# Targeted dissolved metabolites in Sargasso Sea seawater near Bermuda, 0–1000 m depth, 2016–2019

Seawater from the upper 1000 m near the Bermuda Atlantic Time-series Study site was collected on repeated cruises over four years, at many depths, seasons and times of day. The water was passed through a 0.2 µm filter, acidified, and its dissolved organic molecules were concentrated on a styrene-divinylbenzene solid-phase cartridge. A fixed panel of known compounds was then quantified against authentic standards by targeted liquid chromatography–tandem mass spectrometry in positive ion mode. This page pools all depths and dates, so it describes these compounds at this site overall, not in any single season or layer.

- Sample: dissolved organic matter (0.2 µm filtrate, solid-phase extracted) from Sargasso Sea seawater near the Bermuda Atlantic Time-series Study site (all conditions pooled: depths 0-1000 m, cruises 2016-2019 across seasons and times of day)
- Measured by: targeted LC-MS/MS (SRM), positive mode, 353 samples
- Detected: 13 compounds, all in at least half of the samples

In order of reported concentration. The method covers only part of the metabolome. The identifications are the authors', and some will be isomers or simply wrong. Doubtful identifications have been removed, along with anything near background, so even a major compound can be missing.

| molecule | detected in |
| --- | --- |
| Isoleucine | 210/353 |
| Leucine | 231/353 |
| Tyrosine | 246/353 |
| Pantothenic acid | 268/353 |
| Phenylalanine | 250/353 |
| 4-Aminobenzoic acid | 252/353 |
| Tryptamine | 210/353 |
| Dethiobiotin | 190/353 |
| Tryptophan | 208/353 |
| Biotin | 211/353 |
| Kynurenine | 243/353 |
| Riboflavin | 318/353 |
| 5'-Methylthioadenosine | 177/353 |

Free amino acids, led by isoleucine, leucine and tyrosine, sit at the top. Next, alongside phenylalanine and tryptamine, come B-vitamin-related compounds such as pantothenic acid, 4-aminobenzoic acid and dethiobiotin, a biosynthetic precursor of biotin. Riboflavin is among the lowest. Concentrations were corrected for how efficiently each compound is retained by the extraction cartridge, so compounds that are poorly retained, as many small polar ones are, carry the largest correction and uncertainty.